# Neutral lipids and ceramides in mouse bone marrow-derived dendritic cells after mock or HSV-1 infection at 12 and 18 hours

Dendritic cells were grown from C57BL/6J mouse bone marrow with GM-CSF. They were then infected with herpes simplex virus type 1 (strain F) at a multiplicity of infection of 3, or mock-infected, and collected 12 or 18 hours later. Lipids were extracted with methyl tert-butyl ether and profiled by reverse-phase LC-MS in positive mode. Triacylglycerols and cholesteryl esters form the core of cytoplasmic lipid droplets, which HSV-1 is reported to induce in these cells.

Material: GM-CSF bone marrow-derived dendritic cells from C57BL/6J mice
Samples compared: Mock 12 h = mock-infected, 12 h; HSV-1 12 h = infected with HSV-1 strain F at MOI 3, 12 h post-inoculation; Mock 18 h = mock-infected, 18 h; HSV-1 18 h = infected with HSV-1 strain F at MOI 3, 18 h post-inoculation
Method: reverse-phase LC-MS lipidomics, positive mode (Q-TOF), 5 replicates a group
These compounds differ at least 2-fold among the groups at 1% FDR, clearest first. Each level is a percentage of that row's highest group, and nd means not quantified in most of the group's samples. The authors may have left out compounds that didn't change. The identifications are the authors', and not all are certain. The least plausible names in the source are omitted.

Cer 34:0;O2: Mock 12 h = 20, HSV-1 12 h = 100, Mock 18 h = 46, HSV-1 18 h = 85; TG 16:0_18:1_22:6: Mock 12 h = 23, HSV-1 12 h = 57, Mock 18 h = 33, HSV-1 18 h = 100; TG 53:4: Mock 12 h = 23, HSV-1 12 h = 76, Mock 18 h = 45, HSV-1 18 h = 100; TG 14:0_18:1_22:6: Mock 12 h = 24, HSV-1 12 h = 56, Mock 18 h = 25, HSV-1 18 h = 100; TG 52:7: Mock 12 h = 26, HSV-1 12 h = 62, Mock 18 h = 28, HSV-1 18 h = 100; TG 16:1_18:1_22:6: Mock 12 h = 26, HSV-1 12 h = 62, Mock 18 h = 31, HSV-1 18 h = 100; TG 16:0_18:1_20:4: Mock 12 h = 26, HSV-1 12 h = 69, Mock 18 h = 40, HSV-1 18 h = 100; TG 16:1_18:1_18:1: Mock 12 h = 26, HSV-1 12 h = 84, Mock 18 h = 46, HSV-1 18 h = 100; TG 14:0_18:1_20:5: Mock 12 h = 27, HSV-1 12 h = 55, Mock 18 h = 28, HSV-1 18 h = 100; TG 18:1_18:1_18:2: Mock 12 h = 27, HSV-1 12 h = 77, Mock 18 h = 48, HSV-1 18 h = 100; TG 16:1_16:1_18:1: Mock 12 h = 28, HSV-1 12 h = 69, Mock 18 h = 33, HSV-1 18 h = 100; TG 16:0_16:1_18:1: Mock 12 h = 28, HSV-1 12 h = 80, Mock 18 h = 40, HSV-1 18 h = 100; TG 14:0_16:0_20:5: Mock 12 h = 29, HSV-1 12 h = 64, Mock 18 h = 28, HSV-1 18 h = 100; TG 17:1_18:1_18:1: Mock 12 h = 29, HSV-1 12 h = 81, Mock 18 h = 49, HSV-1 18 h = 100; TG 16:0_17:1_18:1: Mock 12 h = 28, HSV-1 12 h = 83, Mock 18 h = 48, HSV-1 18 h = 100; TG 14:0_18:1_22:5: Mock 12 h = 29, HSV-1 12 h = 65, Mock 18 h = 36, HSV-1 18 h = 100; ST 27:2;O: Mock 12 h = 30, HSV-1 12 h = 100, Mock 18 h = 33, HSV-1 18 h = 94; TG 18:0_18:1_20:4: Mock 12 h = 29, HSV-1 12 h = 71, Mock 18 h = 53, HSV-1 18 h = 100; TG 14:0_16:1_18:1: Mock 12 h = 33, HSV-1 12 h = 68, Mock 18 h = 31, HSV-1 18 h = 100; TG 18:0_18:1_18:1: Mock 12 h = 28, HSV-1 12 h = 76, Mock 18 h = 48, HSV-1 18 h = 100; Cer 36:1;O2: Mock 12 h = 31, HSV-1 12 h = 82, Mock 18 h = 41, HSV-1 18 h = 100; TG 16:0_18:1_22:5: Mock 12 h = 29, HSV-1 12 h = 80, Mock 18 h = 54, HSV-1 18 h = 100.
TG 14:0_18:2_18:2: Mock 12 h = 32, HSV-1 12 h = 67, Mock 18 h = 33, HSV-1 18 h = 100; DG 18:0_18:1: Mock 12 h = 33, HSV-1 12 h = 100, Mock 18 h = 47, HSV-1 18 h = 88; TG 14:0_16:0_22:5: Mock 12 h = 34, HSV-1 12 h = 68, Mock 18 h = 37, HSV-1 18 h = 100; TG 18:1_18:1_18:1: Mock 12 h = 33, HSV-1 12 h = 90, Mock 18 h = 59, HSV-1 18 h = 100; Cer 18:1;O2/16:0: Mock 12 h = 34, HSV-1 12 h = 68, Mock 18 h = 50, HSV-1 18 h = 100; Cer 18:0;O2/24:0;O: Mock 12 h = 39, HSV-1 12 h = 79, Mock 18 h = 39, HSV-1 18 h = 100; Cer 38:0;O3: Mock 12 h = 39, HSV-1 12 h = 100, Mock 18 h = 50, HSV-1 18 h = 99.

Nearly all triacylglycerols reach their highest level in infected cells at 18 hours, with infected cells at 12 hours in between; many of the weakest mock levels are seen for species carrying 20:5 or 22:6 chains. A few lipids instead peak at 12 hours after infection, among them Cer 34:0;O2, ST 27:2;O and DG 18:0_18:1. Mock-infected cells also rise somewhat between 12 and 18 hours, and HSV-1 drives these cells toward apoptosis, so dying cells may contribute to the infected profiles.